Fecal metabolites in pulmonary tuberculosis versus healthy adults (positive-ion LC-MS)

Stool from adults with pulmonary tuberculosis and from healthy volunteers was profiled by untargeted reversed-phase LC-MS/MS in positive ion mode. Both the infection and the multi-drug antibiotic regimen used to treat it can change the composition and metabolism of the gut microbiota.

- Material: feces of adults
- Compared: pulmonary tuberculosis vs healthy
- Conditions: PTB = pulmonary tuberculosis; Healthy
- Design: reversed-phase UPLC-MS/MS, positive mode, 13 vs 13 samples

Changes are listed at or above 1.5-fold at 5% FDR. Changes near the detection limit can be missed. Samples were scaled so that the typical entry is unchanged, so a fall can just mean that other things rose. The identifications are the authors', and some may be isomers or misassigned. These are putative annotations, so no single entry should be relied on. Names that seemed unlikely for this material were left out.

Of 86 compounds tested, none was higher and 3 lower in “PTB” than in “Healthy”.

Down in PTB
Compound	Factor
Caffeic acid	3.3x
5-Hydroxyindoleacetic acid	3.1x
Indole-3-acetic acid	1.7x

Tryptophan-derived indoles are lower in tuberculosis: indole-3-acetic acid, made mainly by gut bacteria, and 5-hydroxyindoleacetic acid, the serotonin breakdown product. The dietary phenolic caffeic acid is also lower. Ongoing antituberculosis treatment is a possible contributor.